**1-(4-Hydroxybenzoyl)glucose**

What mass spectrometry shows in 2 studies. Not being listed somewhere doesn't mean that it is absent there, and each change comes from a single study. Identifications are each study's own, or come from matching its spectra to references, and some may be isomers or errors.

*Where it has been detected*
- leaf (Ginkgo biloba)  1 study
- flower (Oldenlandia corymbosa)  1 study
- fruit (Oldenlandia corymbosa)  1 study
- leaf (Oldenlandia corymbosa)  1 study
- root (Oldenlandia corymbosa)  1 study
- stem (Oldenlandia corymbosa)  1 study
- flower (Oldenlandia diffusa)  1 study
- fruit (Oldenlandia diffusa)  1 study
- leaf (Oldenlandia diffusa)  1 study
- root (Oldenlandia diffusa)  1 study
- stem (Oldenlandia diffusa)  1 study

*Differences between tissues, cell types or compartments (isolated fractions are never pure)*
- flower vs leaf [Oldenlandia diffusa]: 2.2× lower (n=6)
- fruit vs flower [Oldenlandia corymbosa]: 2.1× lower (n=6)
- fruit vs flower [Oldenlandia diffusa]: 2.5× higher (n=6)
- leaf vs root [Oldenlandia corymbosa]: 1.6× lower (n=6)
- leaf vs root [Oldenlandia diffusa]: 4.6× lower (n=6)
- stem vs root [Oldenlandia diffusa]: 1.7× higher (n=6)